## 1,2,3,6-Tetragalloylglucose

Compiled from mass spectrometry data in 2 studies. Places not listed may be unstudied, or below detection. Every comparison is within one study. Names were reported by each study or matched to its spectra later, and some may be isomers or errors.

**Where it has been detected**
  root (Paeonia lactiflora) — 1 study

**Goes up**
  70 vs 30 days after pollination [exocarp of developing Juglans mandshurica fruit]: 1.6× (n=3)
  tea intercropping vs monocropping, fourth sampling [roots of Paeonia lactiflora (white peony) plants]: 3.1× (n=3)
  fourth vs first sampling (60 days later), tea intercropping [roots of Paeonia lactiflora (white peony) plants]: 2.2× (n=3)